# Metabolites in feces of untreated wild-type C57BL/6 mice (positive-ion LC-MS)

Feces were sampled from wild-type C57BL/6 mice drinking plain water. This was the control group in a study of Lamtor5 heterozygous mice, which carry only one copy of a gene encoding a Ragulator component needed for lysosomal mTORC1 signalling, and of DSS-induced colitis. That study asked how microbiota-derived metabolites influence the regeneration of colonic stem cells. Extracts were analysed by untargeted reverse-phase LC-MS in positive ion mode.

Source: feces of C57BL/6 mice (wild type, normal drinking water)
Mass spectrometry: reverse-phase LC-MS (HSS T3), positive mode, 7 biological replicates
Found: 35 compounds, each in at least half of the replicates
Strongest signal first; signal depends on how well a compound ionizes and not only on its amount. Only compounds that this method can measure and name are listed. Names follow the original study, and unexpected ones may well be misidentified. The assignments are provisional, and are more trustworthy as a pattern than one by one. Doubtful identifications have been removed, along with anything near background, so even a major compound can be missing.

1. LPC 18:2
2. LPE 15:0
3. LPE 16:0
4. LPC 18:0
5. LPE P-16:0
6. Xanthine
7. Sphingosine
8. Pantothenic acid
9. Ornithine
10. Proline
11. N-Acetyllysine
12. 7-Ketodeoxycholic acid
13. Carnitine
14. N1-Acetylspermidine
15. Thymine
16. Riboflavin
17. Ferulic acid
18. N-Acetylhistamine
19. Ile-Val
20. N-Acetylleucine
21. gamma-Glu-Leu
22. Daidzein
23. Biotin
24. Cytosine
25. 5-Hydroxyindoleacetic acid
26. Imidazolepropionic acid
27. Ile-Leu
28. Creatine
29. Aspartic acid
30. Taurine
31. Histamine
32. N-Acetyltyrosine
33. Putrescine
34. Glycitein
35. Trimethylamine N-oxide

Lysophosphatidylcholines and lysophosphatidylethanolamines lead the positive-mode signal, among them the odd-chain LPE 15:0. 7-Ketodeoxycholic acid is a bile acid formed when gut bacteria oxidize cholic acid. The isoflavones daidzein and glycitein point to a soy-containing diet, and polyamine derivatives such as N1-acetylspermidine and putrescine are typical products of the colonic microbiota.